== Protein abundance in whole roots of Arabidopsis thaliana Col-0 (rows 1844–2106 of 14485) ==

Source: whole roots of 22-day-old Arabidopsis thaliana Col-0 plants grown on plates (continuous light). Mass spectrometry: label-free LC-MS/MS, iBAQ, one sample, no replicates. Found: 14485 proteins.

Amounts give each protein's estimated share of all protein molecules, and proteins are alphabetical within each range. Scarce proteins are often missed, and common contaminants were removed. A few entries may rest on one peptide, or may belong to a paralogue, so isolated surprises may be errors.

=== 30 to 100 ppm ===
ADP,ATP carrier protein 1, chloroplastic (AATP1) [Q39002]; ABC transporter I family member 21 (ABCI21) [Q9XF19]; Putative calcium-transporting ATPase 11, plasma membrane-type (ACA11) [Q9M2L4]; Acetyl-CoA carboxylase 1 (ACC1) [Q38970]; Probable aldo-keto reductase 2 (AGD2) [Q84M96]; ADP-ribosylation factor GTPase-activating protein AGD5 (AGD5) [Q9FL69]; Probable ADP-ribosylation factor GTPase-activating protein AGD9 (AGD9) [Q9FIQ0]; Protein argonaute 1 (AGO1) [O04379]; Protein argonaute 4 (AGO4) [Q9ZVD5]; ATPase 3, plasma membrane-type (AHA3) [P20431]; Aldo-keto reductase family 4 member C10 (AKR4C10) [Q84TF0]; Aldo-keto reductase family 4 member C8 (AKR4C8) [O80944]; ALA-interacting subunit 3 (ALIS3) [Q9SLK2]; THO complex subunit 4C (ALY3) [Q94EH8]; Allene oxide cyclase 3, chloroplastic (AOC3) [Q9LS01]; AP-4 complex subunit mu (AP4M) [Q9SB50]; GDSL esterase/lipase APG (APG) [Q9LU14]; ATP sulfurylase 2 (APS2) [Q43870]; Actin-related protein 7 (ARP7) [Q8L4Y5]; Amidophosphoribosyltransferase 2, chloroplastic (ASE2) [Q9STG9]; Asparagine synthetase [glutamine-hydrolyzing] 2 (ASN2) [Q9LV77]; Protein ASPARTIC PROTEASE IN GUARD CELL 1 (ASPG1) [Q9LS40]; Probable methyltransferase PMT8 (At1g04430) [Q940J9]; Ubiquitin-like modifier-activating enzyme 5 (At1g05350) [O23034]; 1-aminocyclopropane-1-carboxylate oxidase homolog 2 (At1g06640) [Q9C5K7]; mRNA-decapping enzyme-like protein (At1g08370) [Q9SJF3]; Carbohydrate-binding X8 domain superfamily protein (At1g13830) [AT1G13830].
Uncharacterized protein (At1g14210) [AT1G14210]; Probable splicing factor 3A subunit 1 (At1g14650) [Q8RXF1]; DPP6 N-terminal domain-like protein (At1g21680) [AT1G21680]; (thale cress) hypothetical protein (At1g27090) [AT1G27090]; Ubiquitin-fold modifier-conjugating enzyme 1 (At1g27530) [Q9SXC8]; GBF-interacting protein 1 N-terminal domain-containing protein (At1g29370) [AT1G29370]; Putative DNA-binding protein At1g48610 (At1g48610) [Q94AD1]; ATP synthase subunit epsilon, mitochondrial (At1g51650) [Q96253]; (thale cress) hypothetical protein (At1g56580) [AT1G56580]; Probable transcription factor At1g61730 (At1g61730) [Q9SYA9]; AT1G64370; Uncharacterized protein (At1g69250) [AT1G69250]; TonB-dependent heme receptor A (At1g72020) [AT1G72020]; Pathogenesis-related thaumatin superfamily protein (At1g73620) [AT1G73620]; Prolyl endopeptidase (At1g76140) [AT1G76140]; O-methyltransferase family protein (At1g77530) [AT1G77530]; Pollen Ole e 1 allergen and extensin family protein (At1g78040) [AT1G78040]; (thale cress) hypothetical protein (At1g78150) [AT1G78150]; NADH dehydrogenase [ubiquinone] iron-sulfur protein 8-A, mitochondrial (At1g79010) [Q42599]; 50S ribosomal protein L27 (At2g16930) [AT2G16930]; Damage-control phosphatase At2g17340 (At2g17340) [Q949P3]; Splicing factor 3B subunit 4 (At2g18510) [AT2G18510]; Signal recognition particle receptor subunit beta (At2g18770) [AT2G18770]; AT2G20930 protein (At2g20930) [AT2G20930]; CRL1 (At2g33590) [AT2G33590]; (thale cress) hypothetical protein (At2g35605) [AT2G35605]; Arginine biosynthesis bifunctional protein ArgJ, chloroplastic (At2g37500) [Q9ZUR7].
Uncharacterized protein At2g39080 (At2g39080) [AT2G39080]; Pollen Ole e 1 allergen and extensin family protein (At2g47540) [AT2G47540]; Universal stress protein A-like protein (At3g01520) [Q8LGG8]; Putative 4-hydroxy-4-methyl-2-oxoglutarate aldolase 1 (At3g02770) [Q9M8R9]; NADPH-dependent aldehyde reductase-like protein, chloroplastic (At3g03980) [Q9SQR4]; ARM repeat superfamily protein (At3g08943) [AT3G08943]; (thale cress) hypothetical protein (At3g15290) [AT3G15290]; Aluminum induced protein with YGL and LRDR motifs (At3g15450) [AT3G15450]; Fe2OG dioxygenase domain-containing protein (At3g19010) [AT3G19010]; Ribosome production factor 2 homolog (At3g23620) [Q9LUG5]; Glycine-rich protein (At3g29075) [AT3G29075]; Nascent polypeptide-associated complex subunit alpha-like protein 2 (At3g49470) [Q94JX9]; Eukaryotic aspartyl protease family protein (At3g51330) [AT3G51330]; AT4g00090/F6N15_8 (At4g00090) [AT4G00090]; At4g01897 (At4g01897) [AT4G01897]; Heavy metal transport/detoxification superfamily protein (At4g16380) [AT4G16380]; L-lactate dehydrogenase (At4g17260) [AT4G17260]; At4g24330 (At4g24330) [AT4G24330]; Band 7 domain-containing protein (At4g27585) [AT4G27585]; AT4G29260; GDSL esterase/lipase At4g30140 (At4g30140) [Q9SZW7]; Glucan endo-1,3-beta-glucosidase 5 (At4g31140) [Q9M088]; Transcriptional regulator of RNA polII, SAGA, subunit (At4g31440) [AT4G31440]; Probable diphthine methyl ester synthase (At4g31790) [O81769]; Phenylalanine--tRNA ligase alpha subunit, cytoplasmic (At4g39280) [Q9T034]; Tautomerase/MIF superfamily protein (At5g01650) [AT5G01650]; 2-Cys peroxiredoxin BAS1-like, chloroplastic (At5g06290) [Q9C5R8].
Isoaspartyl peptidase/L-asparaginase 1 (At5g08100) [P50287]; AT5G08570; (thale cress) hypothetical protein (At5g10830) [AT5G10830]; Translation machinery-associated protein 22 (At5g11900) [AT5G11900]; Elongation factor 1-beta 1 (At5g12110) [Q84WM9]; THUMP domain-containing protein (At5g12410) [AT5G12410]; Selenoprotein O (At5g13030) [AT5G13030]; Homoserine dehydrogenase (At5g21060) [AT5G21060]; Mevalonate kinase (At5g27450) [P46086]; (thale cress) hypothetical protein (At5g39590) [AT5G39590]; AT5G40490; AT5G40510; (thale cress) hypothetical protein (At5g46900) [AT5G46900]; NADH dehydrogenase [ubiquinone] 1 alpha subcomplex subunit 2 (At5g47890) [Q9FIJ2]; Isopentenyl-diphosphate delta-isomerase (At5g55610) [AT5G55610]; Putative 4-hydroxy-4-methyl-2-oxoglutarate aldolase 3 (At5g56260) [Q9FH13]; Trafficking protein particle complex subunit (At5g58030) [AT5G58030]; Probable histone H2A.7 (At5g59870) [Q9FJE8]; AT5G66860; RuvB-like helicase (At5g67630) [AT5G67630]; NADPH--cytochrome P450 reductase 2 (ATR2) [Q9SUM3]; Embryo-specific protein ATS3 (ATS3) [Q9LYP6]; Protein AUXIN RESPONSE 4 (AXR4) [Q9FZ33]; Probable serine/threonine protein phosphatase 2A regulatory subunit B''gamma (B''GAMMA) [Q8VZQ4]; Beta carbonic anhydrase 5, chloroplastic (BCA5) [Q94CE3]; Biotin carboxyl carrier protein of acetyl-CoA carboxylase 2, chloroplastic (BCCP2) [Q9LLC1]; Beta-galactosidase 4 (BGAL4) [Q9SCV8].
Beta-galactosidase 6 (BGAL6) [Q9FFN4]; Beta-glucosidase 26, peroxisomal (BGLU26) [O64883]; Beta-D-xylosidase 4 (BXL4) [Q9FLG1]; Cullin-associated NEDD8-dissociated protein 1 (CAND1) [Q8L5Y6]; Pre-mRNA cleavage factor Im 25 kDa subunit 2 (CFIS2) [Q8GXS3]; ATP-dependent Clp protease proteolytic subunit 2, mitochondrial (CLPP2) [Q9FN42]; 29 kDa ribonucleoprotein, chloroplastic (CP29A) [Q43349]; Calcium-dependent protein kinase 11 (CPK11) [Q39016]; Chaperonin 60 subunit alpha 2, chloroplastic (CPN60A2) [Q56XV8]; Coproporphyrinogen-III oxidase 1, chloroplastic (CPX1) [Q9LR75]; Citrate synthase 3, peroxisomal (CSY3) [Q9SJH7]; Peptidyl-prolyl cis-trans isomerase CYP18-1 (CYP18-1) [Q9LPC7]; Cytochrome P450 705A5 (CYP705A5) [Q9FI39]; Cytochrome P450 708A2 (CYP708A2) [Q8L7D5]; 4-hydroxy-tetrahydrodipicolinate reductase 1, chloroplastic (DAPB1) [O80574]; DNA damage-binding protein 1a (DDB1A) [Q9M0V3]; DEK domain-containing chromatin-associated protein 4 (DEK4) [F4K4Y5]; Dirigent protein 19 (DIR19) [Q9C523]; DJ-1 protein homolog F (DJ1F) [Q9M1G8]; Dynamin-related protein 3B (DRP3B) [Q8LFT2]; Ubiquitin domain-containing protein DSK2a (DSK2A) [Q9SII9]; Enoyl-CoA hydratase 2, peroxisomal (ECH2) [Q8VYI3]; Eukaryotic translation initiation factor 2 subunit alpha (EIF2A) [Q9FE78]; Cytosolic enolase 3 (ENO3) [Q9ZW34]; Protein EXORDIUM-like 3 (EXL3) [Q9FHM9]; Expansin-like B1 (EXLB1) [O23547]; Expansin-A11 (EXPA11) [Q9LNU3].
Feruloyl CoA ortho-hydroxylase 1 (F6'H1) [Q9LHN8]; CAAX prenyl protease 1 homolog (FACE1) [Q8RX88]; Peptidyl-prolyl cis-trans isomerase FKBP53 (FKBP53) [Q93ZG9]; Leucine-rich repeat protein FLOR 1 (FLR1) [Q9LH52]; Bifunctional protein FolD 4, chloroplastic (FOLD4) [O65271]; Farnesyl pyrophosphate synthase 1, mitochondrial (FPS1) [Q09152]; ATP-dependent zinc metalloprotease FTSH 4, mitochondrial (FTSH4) [O80983]; Phytochrome-associated serine/threonine-protein phosphatase 3 (FYPP3) [Q9LHE7]; Small ribosomal subunit protein mS75 (GCD1) [Q9LVA9]; (DL)-glycerol-3-phosphatase 1, mitochondrial (GPP1) [F4JTE7]; 14-3-3-like protein GF14 mu (GRF9) [Q96299]; Histone deacetylase HDT2 (HDT2) [Q56WH4]; Hypersensitive-induced response protein 3 (HIR3) [Q9SRH6]; Hypersensitive-induced response protein 4 (HIR4) [Q9FHM7]; ATP phosphoribosyltransferase 2, chloroplastic (HISN1B) [Q8GSJ1]; Histidinol dehydrogenase, chloroplastic (HISN8) [Q9C5U8]; High mobility group B protein 4 (HMGB4) [Q42344]; Alpha-hydroxynitrile lyase (HNL) [Q9LFT6]; Probable thiol methyltransferase 2 (HOL3) [Q6AWU6]; Chloroplastic import inner membrane translocase subunit HP30-1 (HP30-1) [Q9SCK3]; Heat shock 70 kDa protein 2 (HSP70-2) [P22954]; Heat shock protein 90-3 (HSP90-3) [P51818]; Inosine-5'-monophosphate dehydrogenase 1 (IMPDH) [P47996]; Inositol-3-phosphate synthase isozyme 1 (IPS1) [P42801]; Probable esterase KAI2 (KAI2) [Q9SZU7]; Long chain acyl-CoA synthetase 7, peroxisomal (LACS7) [Q8LKS5]; Long chain acyl-CoA synthetase 8 (LACS8) [Q9SJD4].
LHCB6 [AT1G15820]; Lon protease homolog 1, mitochondrial (LON1) [P93655]; Leucine-rich repeat extensin-like protein 1 (LRX1) [O65375]; Sm-like protein LSM6A (LSM6A) [Q9M1Z3]; Sm-like protein LSM7 (LSM7) [Q9SI54]; Non-specific lipid transfer protein GPI-anchored 1 (LTPG1) [Q9C7F7]; 65-kDa microtubule-associated protein 1 (MAP65-1) [Q9FLP0]; Elongation factor G-2, mitochondrial (MEFG2) [F4IW10]; Methylesterase 3 (MES3) [O80477]; Mitogen-activated protein kinase kinase 2 (MKK2) [Q9S7U9]; Monooxygenase 2 (MO2) [O81816]; Mitogen-activated protein kinase 3 (MPK3) [Q39023]; Protein MANNAN SYNTHESIS-RELATED 2 (MSR2) [Q0WPA5]; Cytosolic Fe-S cluster assembly factor NBP35 (NBP35) [Q8H1Q2]; NDR1/HIN1-like protein 10 (NHL10) [Q9SJ52]; Nitrate reductase [NADH] 2 (NIA2) [P11035]; Protein NRT1/ PTR FAMILY 8.3 (NPF8.3) [P46032]; DNA-directed RNA polymerases II, IV and V subunit 3 (NRPB3) [Q39211]; Nuclear pore complex protein NUP50A (NUP50A) [Q9C829]; 12-oxophytodienoate reductase 2 (OPR2) [Q8GYB8]; Polyadenylate-binding protein 1 (PABN1) [Q93VI4]; Proteasome subunit alpha type-1-B (PAF2) [O23712]; Anthranilate phosphoribosyltransferase, chloroplastic (PAT1) [Q02166]; Phenylcoumaran benzylic ether reductase 1 (PCBER1) [Q9T030]; Proliferating cell nuclear antigen 2 (PCNA2) [Q9ZW35]; Protein PLANT CADMIUM RESISTANCE 2 (PCR2) [Q9LQU4]; Protein disulfide isomerase-like 1-6 (PDIL1-6) [Q66GQ3].
Peroxisomal membrane protein 11E (PEX11E) [Q84JW1]; Prohibitin-2, mitochondrial (PHB2) [Q9ZNT7]; Alpha-glucan phosphorylase 1 (PHS1) [Q9LIB2]; Phosphomevalonate kinase, peroxisomal (PMK) [Q9C6T1]; Protein arginine N-methyltransferase 1.5 (PMRT15) [Q8GWT4]; 16 kDa phloem protein 2 (PP16-2) [Q9C8S6]; Serine/threonine-protein phosphatase 2A 65 kDa regulatory subunit A alpha isoform (PP2AA1) [Q38845]; Serine/threonine-protein phosphatase 2A 65 kDa regulatory subunit A beta isoform (PP2AA2) [Q38950]; Phosphopantothenate--cysteine ligase 1 (PPCS1) [Q8GXR5]; PRA1 family protein F4 (PRA1F4) [Q9LIC7]; Presequence protease 1, chloroplastic/mitochondrial (PREP1) [Q9LJL3]; Protein arginine N-methyltransferase PRMT10 (PRMT10) [Q9MAT5]; Protein arginine N-methyltransferase 1.1 (PRMT11) [Q9SU94]; Probable histone-arginine methyltransferase 1.3 (PRMT13) [Q84W92]; Photosystem I reaction center subunit III, chloroplastic (PSAF) [Q9SHE8]; Phosphoserine aminotransferase 2, chloroplastic (PSAT2) [Q9SHP0]; Cytochrome b559 subunit beta (psbF) [P62095]; Oxygen-evolving enhancer protein 3-1, chloroplastic (PSBQ1) [Q9XFT3]; PTI1-like tyrosine-protein kinase 2 (PTI12) [O49339]; Ras-related protein RABG3a (RABG3A) [Q948K8]; Probable ubiquitin receptor RAD23a (RAD23A) [Q84L32]; Polyadenylate-binding protein RBP47C (RBP47C) [Q9SX79]; Probable galactinol--sucrose galactosyltransferase 2 (RFS2) [Q94A08]; Trifunctional UDP-glucose 4,6-dehydratase/UDP-4-keto-6-deoxy-D-glucose 3,5-epimerase/UDP-4-keto-L-rhamnose-reductase RHM3 (RHM3) [Q9LH76]; RuvB-like protein 1 (RIN1) [Q9FMR9]; Heterogeneous nuclear ribonucleoprotein 1 (RNP1) [Q8W034]; Large ribosomal subunit protein uL1y (RPL10AB) [P59230].
Large ribosomal subunit protein uL22z (RPL17A) [Q93VI3]; Small ribosomal subunit protein eS21z (RPS21B) [Q9M337]; Small ribosomal subunit protein uS3x (RPS3C) [Q9FJA6]; Small ribosomal subunit protein uS9m (RPS9M) [Q8L6Z4]; Phosphoinositide phosphatase SAC7 (SAC7) [Q9C5G5]; Probable 3'(2'),5'-bisphosphate nucleotidase 3 (SAL3) [Q8GY63]; Subtilisin-like protease SBT1.6 (SBT1.6) [O49607]; Serine/arginine-rich SC35-like splicing factor SCL30A (SCL30A) [Q9LHP2]; Serine carboxypeptidase-like 34 (SCPL34) [Q0WPR4]; Serine carboxypeptidase-like 45 (SCPL45) [Q93Y09]; Serrate RNA effector molecule (SE) [Q9ZVD0]; Protein transport protein SEC23 B (SEC23B) [Q8H0S3]; Protein transport protein SEC24 B (SEC24B) [Q9M291]; Aquaporin SIP1-1 (SIP1-1) [Q9M8W5]; Dolichyl-diphosphooligosaccharide--protein glycosyltransferase subunit STT3B (STT3B) [Q9FX21]; Serine/threonine-protein kinase STY46 (STY46) [F4JTP5]; Syntaxin-122 (SYP122) [Q9SVC2]; Synaptotagmin-5 (SYT5) [Q8L706]; Tetraspanin-8 (TET8) [Q8S8Q6]; Tubulin-folding cofactor B (TFCB) [Q67Z52]; Protein TIC 40, chloroplastic (TIC40) [Q9FMD5]; Eukaryotic translation initiation factor 3 subunit D (TIF3D1) [P56820]; Mitochondrial import inner membrane translocase subunit TIM50 (TIM50) [Q8VYE2]; TOM1-like protein 1 (TOL1) [Q9LFL3]; Serine/threonine-protein phosphatase PP1 isozyme 2 (TOPP2) [P48482]; TPR3 [AT1G04190]; Probable alpha,alpha-trehalose-phosphate synthase [UDP-forming] 7 (TPS7) [Q9LMI0].
TRM82 [AT1G03110]; Tubulin beta-8 chain (TUBB8) [P29516]; Splicing factor U2af large subunit A (U2AF65A) [O23212]; UBP1-associated protein 2C (UBA2C) [Q9LKA4]; Ubiquitin-conjugating enzyme E2 13 (UBC13) [Q42541]; Ubiquitin-conjugating enzyme E2 3 (UBC3) [P42746]; (S)-ureidoglycine aminohydrolase (UGLYAH) [Q8GXV5]; UDP-glycosyltransferase 73B1 (UGT73B1) [Q8VZE9]; UDP-glycosyltransferase 73B3 (UGT73B3) [Q8W491]; UDP-glycosyltransferase 74C1 (UGT74C1) [Q9SKC1]; UDP-glycosyltransferase 75C1 (UGT75C1) [Q0WW21]; UDP-glucuronic acid decarboxylase 1 (UXS1) [Q8VZC0]; Enhancer of mRNA-decapping protein 4 (VCS) [Q9LTT8]; Serine/threonine-protein kinase VIK (VIK) [Q9XI87]; Inositol-phosphate phosphatase (VTC4) [Q9M8S8]; Protein WVD2-like 5 (WDL5) [Q94C48]; XBCP3 [AT1G09850]; Xyloglucan endotransglucosylase/hydrolase protein 14 (XTH14) [Q9ZSU4]; Xyloglucan endotransglucosylase/hydrolase protein 20 (XTH20) [Q9FI31]; Xyloglucan endotransglucosylase/hydrolase protein 31 (XTH31) [P93046].